3-Methylxanthine

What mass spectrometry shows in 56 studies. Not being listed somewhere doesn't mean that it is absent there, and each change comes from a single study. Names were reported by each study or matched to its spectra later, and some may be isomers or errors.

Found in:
  blood serum (Homo sapiens); 18 studies
  blood plasma (Homo sapiens); 12 studies
  feces (Homo sapiens); 9 studies
  urine (Homo sapiens); 3 studies
  leaf (Camellia sinensis); 2 studies
  breast milk (Homo sapiens); 2 studies
  cecal contents (Gallus gallus); 1 study
  saliva (Homo sapiens); 1 study
  bronchoalveolar lavage fluid (Homo sapiens with Mycoplasma pneumoniae); 1 study
  colostrum (Homo sapiens); 1 study
  sputum (Homo sapiens); 1 study
  sweat (Homo sapiens); 1 study
  skin (Homo sapiens); 1 study
  meconium (Homo sapiens); 1 study
  blood plasma (Homo sapiens with Trypanosoma brucei); 1 study
  pancreas (Homo sapiens); 1 study
  intestinal contents (Mus musculus); 1 study
  urine (Mus musculus); 1 study

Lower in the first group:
  acute GvHD onset vs no GvHD, both after allogeneic stem cell transplant, in EDTA blood plasma of adults: 3× (n=12)
  transplant recipients at acute GvHD onset vs healthy sibling donors, in EDTA blood plasma of adults: 2.4× (n=12)
  acute GVHD onset vs no GVHD (day 90), allogeneic stem cell transplant recipients, in human EDTA blood plasma from adults in HLA-identical sibling stem cell transplant pairs: 3.8× (n=26)
  transplant recipients at acute GVHD onset vs healthy sibling donors, in human EDTA blood plasma from adults in HLA-identical sibling stem cell transplant pairs: 3.8× (n=26)
  COVID-19 vs healthy, in men, in blood serum from adult men: 8.9× (n=10)